Title: Colonic content metabolites after 12 hours of fasting versus ad libitum feeding in mice

Male C57BL/6J mice had food removed for 12 hours, with free access to water, and were compared with mice fed chow at will. Colonic contents were profiled by untargeted LC-MS/MS. Because mice eat mainly at night, a 12-hour fast corresponds to roughly one skipped feeding period.

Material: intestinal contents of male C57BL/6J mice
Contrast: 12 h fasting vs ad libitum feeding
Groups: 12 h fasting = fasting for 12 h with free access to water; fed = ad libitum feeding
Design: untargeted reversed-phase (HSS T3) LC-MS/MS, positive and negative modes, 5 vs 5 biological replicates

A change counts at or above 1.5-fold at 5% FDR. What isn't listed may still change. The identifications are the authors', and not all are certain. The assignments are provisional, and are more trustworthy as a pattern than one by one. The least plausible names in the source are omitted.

Of 252 compounds tested, 2 were higher and 5 lower in “12 h fasting” than in “fed”.

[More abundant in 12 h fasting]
{"molecule": "Cer 18:0;O2/16:0", "fold change": "15-fold"}
{"molecule": "PE 18:2_18:2", "fold change": "4.5-fold"}

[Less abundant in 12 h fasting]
{"name": "LPA 18:1", "fold change": "6.5-fold"}
{"name": "LPA 16:0", "fold change": "3.8-fold"}
{"name": "Glucose", "fold change": "2.8-fold"}
{"name": "Malic acid", "fold change": "2.7-fold"}
{"name": "Ribose", "fold change": "2.4-fold"}

Few metabolites differ after 12 hours. A ceramide (Cer 18:0;O2/16:0) and PE 18:2_18:2 are higher, while two lysophosphatidic acids, glucose, ribose and malic acid are lower, in keeping with less incoming dietary carbohydrate. Assignments come from untargeted matching and are best treated as provisional.